== Root metabolite changes under drought in alfalfa (Medicago sativa) cultivar WL168 ==

Seedlings of WL168, a drought-resistant alfalfa cultivar, were grown for 30 days and then either kept well watered (70–80% soil relative water content) or droughted for 7 days (12–15%). Roots were profiled by reverse-phase UPLC-QTOF mass spectrometry in negative ion mode.

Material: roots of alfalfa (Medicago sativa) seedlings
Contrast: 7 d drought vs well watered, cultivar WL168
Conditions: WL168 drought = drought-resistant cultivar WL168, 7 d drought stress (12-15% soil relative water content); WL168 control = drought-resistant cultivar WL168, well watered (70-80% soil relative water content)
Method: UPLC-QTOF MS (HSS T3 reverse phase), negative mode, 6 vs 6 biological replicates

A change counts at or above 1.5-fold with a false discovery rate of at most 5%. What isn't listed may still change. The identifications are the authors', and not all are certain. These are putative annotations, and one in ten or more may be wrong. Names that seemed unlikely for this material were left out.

Of 34 compounds compared, 2 were higher and 14 lower in “WL168 drought” than in “WL168 control”.

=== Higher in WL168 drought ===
metabolite,fold,replicates agreeing
22-Hydroxydocosanoic acid,3.1×,6/6
Rhamnose,2.1×,6/6

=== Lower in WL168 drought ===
name,fold,replicates agreeing
LPE 18:3,8×,6/6
LPC 18:2,7.9×,6/6
"3,9-Dihydroxypterocarpan",6.3×,6/6
LPE 16:0,4.8×,6/6
Apigenin,4.2×,5/5
LPE 18:1,4×,6/6
Isoliquiritigenin,3.1×,6/6
LPE 18:0,3×,6/6
Pantothenic acid,2.8×,6/6
Aconitic acid,2.2×,6/6
LPE 18:2,2.2×,6/6
LPA 18:2,2.1×,6/6
1-O-Caffeoylglucose,1.8×,6/6
Formononetin,1.7×,6/6

Most changes in this cultivar were decreases. Several lysophospholipids fell, led by LPE 18:3 and LPC 18:2 at about eightfold. Flavonoid and isoflavonoid compounds also fell, including 3,9-dihydroxypterocarpan, isoliquiritigenin, apigenin and formononetin, while 22-hydroxydocosanoic acid and rhamnose rose.